Title: Pyridoxamine 5'-phosphate

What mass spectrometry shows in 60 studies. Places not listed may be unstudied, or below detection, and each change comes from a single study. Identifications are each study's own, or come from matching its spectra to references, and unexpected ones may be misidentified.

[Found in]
- liver (Mus musculus): 12 studies
- feces (Mus musculus): 3 studies
- cultured cells (Escherichia coli): 2 studies
- gastrocnemius muscle (Mus musculus): 2 studies
- quadriceps muscle (Mus musculus): 2 studies
- brain (Mus musculus): 2 studies
- heart (Mus musculus): 2 studies
- leaf (Amaranthus caudatus): 1 study
- leaf (Amaranthus cruentus): 1 study
- leaf (Amaranthus hypochondriacus): 1 study
- liver (Bos taurus): 1 study
- liver (Eleutheronema tetradactylum): 1 study
- cultured cells (Enterococcus faecalis): 1 study
- cultured cells (Euglena gracilis): 1 study
- HEK293 cells (Homo sapiens): 1 study
- liver (Homo sapiens): 1 study
- HONE-1 cells (Homo sapiens): 1 study
- NCI-H28 cells (Homo sapiens): 1 study
- HCT116 cells (Homo sapiens): 1 study
- Ramos cells (Homo sapiens): 1 study
- PC-3M cells (Homo sapiens): 1 study
- patient-derived xenograft tumor (Homo sapiens with Mus musculus): 1 study
- MCF-7 cells (Homo sapiens): 1 study
- MDA-MB-231 cells (Homo sapiens): 1 study
- glioblastoma xenograft (Homo sapiens with Mus musculus): 1 study
- pancreas (Homo sapiens): 1 study
- Panc 10.05 cells (Homo sapiens): 1 study
- ISE6 cells (Ixodes scapularis): 1 study
- ISE6 cells (Ixodes scapularis with Anaplasma phagocytophilum): 1 study
- ISE6 cells (Ixodes scapularis with Borrelia burgdorferi): 1 study
- ISE6 cells (Ixodes scapularis with Rickettsia buchneri): 1 study
- heart left ventricle (Mus musculus): 1 study
- colon (Mus musculus): 1 study
- MSIE cells (Mus musculus): 1 study
- blood plasma (Mus musculus): 1 study
- lung (Mus musculus): 1 study
- epididymal white adipose tissue (Mus musculus): 1 study
- skeletal muscle (Mus musculus): 1 study
- visceral white adipose tissue (Mus musculus): 1 study
- embryonic stem cells (Mus musculus): 1 study
- placenta (Mus musculus): 1 study
- cerebral cortex (Mus musculus): 1 study
- embryonic fibroblasts (Mus musculus): 1 study
- striatum (Mus musculus): 1 study
- grain (Oryza sativa): 1 study
- cultured cells (Pseudomonas aeruginosa): 1 study
- liver (Rattus norvegicus): 1 study
- cecal content (Rattus norvegicus): 1 study
- esophagus (Rattus norvegicus): 1 study
- cultured cells (Saccharomyces cerevisiae): 1 study
- cultured cells (Streptococcus pneumoniae): 1 study
- heart (Sus scrofa): 1 study
- leaf (Vitis vinifera): 1 study
- enrichment culture (microbial community): 1 study

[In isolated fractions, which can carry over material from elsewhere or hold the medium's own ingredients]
- cell suspension culture, soluble fraction (Arabidopsis thaliana): 1 study

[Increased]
- spxB mutant vs wild type — Streptococcus pneumoniae D39 cells grown in chemically defined medium — 2-fold (n=6)
- spxB lctO double mutant vs wild type — Streptococcus pneumoniae D39 cells grown in chemically defined medium — 1.8-fold (n=6)
- stationary phase (1 d) vs exponential phase, on glucose — Escherichia coli K-12 cells grown in shake flasks — 1.8-fold (n=3)
- stationary phase (3 d) vs exponential phase, on glucose — Escherichia coli K-12 cells grown in shake flasks — 2.5-fold (n=3)
- PVC vs corn straw as sole carbon source — bacterial pellets of a PVC-degrading consortium enriched from plateau pika gut microbiota — 6.8-fold (n=6)
- red rice varieties vs brown rice varieties — mature unmilled grains of Asian rice (Oryza sativa) varieties — 1.6-fold (n=4)

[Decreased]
- DSS-induced colitis vs healthy control — colon tissue of male C57BL/6 mice — 8.2-fold (n=6)
- manganese stress vs untreated — Streptococcus pneumoniae D39 cells grown in chemically defined medium — 1.7-fold (n=6)
- antibiotic cocktail (3 days) vs untreated — faeces of 8-week-old male C57BL/6 mice — 3.6-fold (n=38)
- antibiotic treatment vs untreated — feces of female C57BL/6J mice — quantified only in control (n=8)
- esca scorched leaves vs healthy vines — leaves of field-grown Vitis vinifera 'Malvasia Fina' vines — 1.7-fold (n=6)
- esca scorched vs chlorotic leaves — leaves of field-grown Vitis vinifera 'Malvasia Fina' vines — 1.9-fold (n=6)
- tetracycline vs saline — liver of male ICR mice — 1.6-fold (n=7)